Metabolites of dog ovary (positive-ion LC-MS/MS), unsupplemented controls

Ovaries from domestic dogs given no folic acid supplement were analysed as the control group of a folic acid supplementation study. The extracts were profiled by untargeted reversed-phase liquid chromatography–tandem mass spectrometry in positive ion mode, which favours amino acids, acylcarnitines, choline lipids and other basic or neutral compounds.

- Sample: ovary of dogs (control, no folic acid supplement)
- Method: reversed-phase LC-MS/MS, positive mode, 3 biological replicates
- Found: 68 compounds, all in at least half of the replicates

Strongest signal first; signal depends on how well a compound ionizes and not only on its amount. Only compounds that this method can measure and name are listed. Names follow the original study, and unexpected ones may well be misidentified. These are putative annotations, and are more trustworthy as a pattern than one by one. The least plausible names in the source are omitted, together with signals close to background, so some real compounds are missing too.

1. Hypoxanthine
2. Phenylalanine
3. LPC 16:0
4. LPC 20:4
5. Nicotinamide
6. Methionine
7. LPC 18:2
8. Proline
9. Creatine
10. Sphingosine
11. LPE 18:0
12. Guanine
13. CAR 18:0
14. LPC O-16:0
15. Betaine
16. CAR 18:1
17. Valine
18. CAR 16:0
19. LPC 22:5
20. LPE 18:1
21. CAR 2:0
22. Cytidine
23. CAR 20:4
24. LPC 20:3
25. Carnitine
26. Pyroglutamic acid
27. CAR 18:2
28. N-Acetylneuraminic acid
29. gamma-Glu-Leu
30. Androstenedione
31. 17alpha-Hydroxyprogesterone
32. Adenosine
33. Riboflavin
34. LPC O-18:1
35. CAR 5:0
36. SM 34:1;O2
37. LPC 20:5
38. Spermidine
39. CAR 3:0
40. LPC 15:0
41. Ala-Ile
42. N2,N2-Dimethylguanosine
43. Kynurenine
44. Cystine
45. Biliverdin
46. CAR 16:1
47. LPC O-16:1
48. CAR 6:0
49. Ala-Tyr
50. 2-Aminoadipic acid
51. Val-Pro
52. LPC 16:1
53. S-Adenosylhomocysteine
54. 1-Methyladenosine
55. gamma-Glu-Glu
56. Methionine sulfoxide
57. Val-Phe
58. Sphinganine
59. CMP
60. Phe-Pro
61. 6-Phosphogluconic acid
62. Pro-Hyp
63. Arginine
64. 1-Methylhistidine
65. Pipecolic acid
66. CAR 12:1
67. 5-Hydroxylysine
68. GMP

Lysophosphatidylcholines and a series of acylcarnitines are prominent, consistent with active membrane-lipid turnover and fatty acid oxidation. The steroid intermediates androstenedione and 17α-hydroxyprogesterone fit the ovary's role in sex-steroid synthesis. Hypoxanthine ranks high, and purine breakdown products can accumulate after tissue collection.